## Avenanthramide A

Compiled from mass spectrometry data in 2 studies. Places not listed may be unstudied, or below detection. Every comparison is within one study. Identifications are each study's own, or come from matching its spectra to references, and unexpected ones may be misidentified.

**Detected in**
grain (Avena sativa)	1 study
plant-based burger (Cicer arietinum with Beta vulgaris with Daucus carota with Allium cepa with Allium sativum with Avena sativa with Manihot esculenta)	1 study

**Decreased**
groats of field-grown oat (Avena sativa) cultivars Balado, Gerald, Mascani and Tardis; 280 vs 0 kg N/ha applied nitrogen, ADAS Rosemaund 2015: 1.8-fold (n=11)
groats of field-grown oat (Avena sativa) cultivars Balado, Gerald, Mascani and Tardis; 250 vs 0 kg N/ha applied nitrogen, ADAS Rosemaund 2014: 1.6-fold (n=7)